## Polar metabolites in potato tubers on CE3027 rootstocks under an early-maturing versus a late-maturing scion (Solanum tuberosum)

CE3027 rootstocks were grafted with a scion of either the early-maturing diploid line CE3130 or CE3027 itself. Tubers form on the rootstock but depend on assimilates from the scion's leaves. Tubers were harvested at the end of the scion's vegetation period, so those under the early-maturing scion were collected earlier. Polar metabolites were measured by gas chromatography-mass spectrometry.

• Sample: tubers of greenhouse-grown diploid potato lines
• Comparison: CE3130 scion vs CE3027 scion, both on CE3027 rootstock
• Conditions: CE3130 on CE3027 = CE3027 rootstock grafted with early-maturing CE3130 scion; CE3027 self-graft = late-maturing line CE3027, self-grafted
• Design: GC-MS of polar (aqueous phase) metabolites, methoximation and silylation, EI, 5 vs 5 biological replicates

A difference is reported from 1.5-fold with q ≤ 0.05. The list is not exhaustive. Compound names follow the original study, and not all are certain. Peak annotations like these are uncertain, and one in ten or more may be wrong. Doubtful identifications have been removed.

Of 60 compounds tested, 12 were higher and 14 lower in “CE3130 on CE3027” than in “CE3027 self-graft”.

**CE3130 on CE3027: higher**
Name	Fold change	Same direction in	q
Glutamine	6.8x	5/5	1e-06
Ornithine	4.3x	2/2	0.0005
Pipecolic acid	3.2x	5/5	0.0003
Asparagine	2.7x	5/5	5e-05
Dihydrouracil	2.2x	5/5	0.0003
Leucine	2.1x	5/5	0.01
Phosphoethanolamine	2x	5/5	0.003
Phenylalanine	1.7x	5/5	0.04
Fumaric acid	1.6x	5/5	0.0003
cis-Aconitic acid	1.6x	5/5	0.03
Threonine	1.6x	5/5	0.008
Serine	1.5x	5/5	0.001

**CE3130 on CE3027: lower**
Metabolite	Fold change	Same direction in	q
Galactinol	14x	5/5	3e-07
Glucaric acid	4.9x	5/5	5e-05
Glucuronic acid	3.9x	5/5	1e-06
Glyceric acid	3.2x	3/3	0.0005
4-Hydroxybutyric acid	2.7x	5/5	0.02
Caffeic acid	2.4x	5/5	0.04
Sorbitol	2x	5/5	0.0008
myo-Inositol	1.8x	5/5	0.004
2-Pyrrolidinone	1.7x	5/5	0.05
Proline	1.7x	5/5	0.02
Sucrose	1.7x	5/5	0.002
Urea	1.6x	5/5	0.03
3-Deoxyhexonic acid	1.6x	5/5	0.001
Galactaric acid	1.6x	5/5	0.008

Under the CE3130 scion, glutamine, ornithine, pipecolic acid and asparagine are higher. Galactinol, glucaric and glucuronic acids are lower. This largely reproduces the difference between the intact lines, although the earlier harvest may contribute.